# TG 18:3_18:3_20:1

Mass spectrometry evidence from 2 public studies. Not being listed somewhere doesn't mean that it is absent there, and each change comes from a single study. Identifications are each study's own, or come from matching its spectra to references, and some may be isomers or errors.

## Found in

root (Arabidopsis thaliana) | 2 studies
shoot (Arabidopsis thaliana) | 2 studies

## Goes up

100 ng/ml tunicamycin vs 0.01% DMSO mock, ire1a ire1b double mutant [shoots of 14-day-old Arabidopsis thaliana seedlings grown in vitro]: 4.3× (n=6)
ire1a ire1b double mutant vs wild type, both on 100 ng/ml tunicamycin [shoots of 14-day-old Arabidopsis thaliana seedlings grown in vitro]: 4.1× (n=6)
tunicamycin (100 ng/ml) vs DMSO, ire1a ire1b double mutant [shoots of 14-day-old Arabidopsis thaliana seedlings grown in vitro]: 2.2× (n=6)
ire1a ire1b double mutant vs wild type, both on tunicamycin [shoots of 14-day-old Arabidopsis thaliana seedlings grown in vitro]: 1.8× (n=6)

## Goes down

IRE1A-complemented vs ire1a ire1b double mutant, both on tunicamycin [shoots of 14-day-old Arabidopsis thaliana seedlings grown in vitro]: 1.7× (n=6)
IRE1B-complemented vs ire1a ire1b double mutant, both on tunicamycin [shoots of 14-day-old Arabidopsis thaliana seedlings grown in vitro]: 1.9× (n=6)